**Anionic central-carbon metabolites in mock-infected human Calu-3 lung adenocarcinoma cells**

Calu-3 is a human lung adenocarcinoma line that mounts an interferon response and is permissive to SARS-CoV-2. Here the cells were exposed for 24 hours to heat-inactivated virus as a mock infection. Polar metabolites were extracted in cold solvent, heated to inactivate virus, and organic acids, sugar phosphates and nucleotides were measured by anion-exchange chromatography with mass spectrometry against authentic standards.

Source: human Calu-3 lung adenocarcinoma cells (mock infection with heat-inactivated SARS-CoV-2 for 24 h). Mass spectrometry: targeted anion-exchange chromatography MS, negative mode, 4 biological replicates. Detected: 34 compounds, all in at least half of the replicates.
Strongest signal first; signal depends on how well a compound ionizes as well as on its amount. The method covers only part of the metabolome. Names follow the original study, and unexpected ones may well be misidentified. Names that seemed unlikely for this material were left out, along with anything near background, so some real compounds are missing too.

- Lactic acid
- Citric acid
- Succinic acid
- Malic acid
- ATP
- AMP
- 2-Oxoglutaric acid
- UMP
- ADP
- Pyruvic acid
- 3-Phosphoglyceric acid
- GMP
- Glycerol 3-phosphate
- UDP
- Isocitric acid
- GTP
- cis-Aconitic acid
- Pantothenic acid
- Carbamoylaspartic acid
- GDP
- Fumaric acid
- UDP-N-acetylglucosamine
- CMP
- Glucose 1-phosphate
- UDP-N-acetylgalactosamine
- Sedoheptulose 7-phosphate
- CDP
- Fructose 6-phosphate
- dTMP
- UDP-glucose
- 6-Phosphogluconic acid
- Glucose 6-phosphate
- IMP
- UDP-galactose

Lactic acid gives the strongest signal, followed by TCA cycle acids: citric, succinic, malic and 2-oxoglutaric acid. Adenine and uridine nucleotides, glycolytic intermediates and UDP-sugars make up much of the rest. Intensities reflect ionization as well as amount, so cross-compound comparisons are only approximate.